## Positive-mode metabolite profile of feces from Rongchang boars with low sperm motility

Fecal samples came from adult Rongchang boars assigned to a low sperm motility group, all fed a corn and soybean meal diet. Their metabolites reflect both the pig and its gut microbes. Extracts in cold methanol were run by untargeted liquid chromatography–mass spectrometry in positive ion mode, favouring amino acids, nucleobases, amines and similar basic compounds.

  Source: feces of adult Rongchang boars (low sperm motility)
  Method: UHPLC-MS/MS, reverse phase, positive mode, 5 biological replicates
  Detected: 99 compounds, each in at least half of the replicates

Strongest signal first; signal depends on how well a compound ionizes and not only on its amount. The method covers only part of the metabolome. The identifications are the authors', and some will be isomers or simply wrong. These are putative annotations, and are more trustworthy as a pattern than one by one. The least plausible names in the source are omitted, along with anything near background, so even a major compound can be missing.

| rank | compound |
| --- | --- |
| 1 | Lithocholic acid |
| 2 | Phenylalanine |
| 3 | Nicotinic acid |
| 4 | Valine |
| 5 | 3-Methylindole |
| 6 | Glutamic acid |
| 7 | Uracil |
| 8 | Hypoxanthine |
| 9 | Urocanic acid |
| 10 | 5-Aminopentanoic acid |
| 11 | Methionine |
| 12 | Xanthine |
| 13 | Sphinganine |
| 14 | Indole |
| 15 | Adenine |
| 16 | Phytosphingosine |
| 17 | Citrulline |
| 18 | Maltose |
| 19 | Leu-Pro |
| 20 | Carnitine |
| 21 | Sphingosine |
| 22 | Guanine |
| 23 | Pyridoxine |
| 24 | Thymine |
| 25 | Tyrosine |
| 26 | Lysine |
| 27 | Pyroglutamic acid |
| 28 | Betaine |
| 29 | LPC 16:0 |
| 30 | Pyridoxal |
| 31 | Val-Pro |
| 32 | Pyridoxamine |
| 33 | N-Acetylornithine |
| 34 | Xanthurenic acid |
| 35 | 7-Methylxanthine |
| 36 | Dihydroferulic acid |
| 37 | Val-Phe |
| 38 | Indoleacrylic acid |
| 39 | Nicotinamide |
| 40 | Threonine |
| 41 | N6-Acetyllysine |
| 42 | Ala-Pro |
| 43 | Arginine |
| 44 | (R)-Equol |
| 45 | 5-Hydroxyindoleacetic acid |
| 46 | 4-Guanidinobutanoic acid |
| 47 | Thiamine |
| 48 | Phenylacetylglycine |
| 49 | N-Acetylglucosamine |
| 50 | Glutamine |
| 51 | Cytosine |
| 52 | LPC 18:2 |
| 53 | Gly-Phe |
| 54 | CAR 3:0 |
| 55 | Hippuric acid |
| 56 | 4-Pyridoxic acid |
| 57 | MG 16:0 |
| 58 | Tyr-Ala |
| 59 | Asp-Phe |
| 60 | gamma-Glu-Tyr |
| 61 | Hydroxyproline |
| 62 | CAR 2:0 |
| 63 | Gly-Pro |
| 64 | N-Acetylarginine |
| 65 | Indolelactic acid |
| 66 | Deoxyadenosine |
| 67 | CAR 6:0 |
| 68 | N-Acetylglutamic acid |
| 69 | Thr-Leu |
| 70 | CAR 4:0 |
| 71 | N-Acetylphenylalanine |
| 72 | Creatine |
| 73 | Pro-Hyp |
| 74 | Ala-Ile |
| 75 | Creatinine |
| 76 | Ala-Ala |
| 77 | Methionine sulfoxide |
| 78 | N-Acetylputrescine |
| 79 | Deoxycytidine |
| 80 | Deoxyuridine |
| 81 | gamma-Glu-Leu |
| 82 | N-Acetylcadaverine |
| 83 | PC 18:1_18:1 |
| 84 | Cer 18:1;O2/16:0 |
| 85 | Ornithine |
| 86 | Histamine |
| 87 | 1-Methyladenosine |
| 88 | 1-Methylhistidine |
| 89 | PC 16:0_16:0 |
| 90 | Ala-Lys |
| 91 | PE 16:0_16:1 |
| 92 | CAR 16:1 |
| 93 | CAR 10:0 |
| 94 | Serine |
| 95 | CAR 16:0 |
| 96 | CAR 18:2 |
| 97 | Asparagine |
| 98 | GMP |
| 99 | Taurine |

Lithocholic acid, a secondary bile acid produced by gut bacteria, ranks first, and skatole (3-methylindole) and indole, both bacterial breakdown products of tryptophan, are prominent. Free nucleobases such as uracil, hypoxanthine, xanthine and adenine, many small dipeptides and the sphingoid bases sphinganine and phytosphingosine are also present, consistent with microbial digestion in the gut. Equol is a bacterial metabolite of soybean daidzein.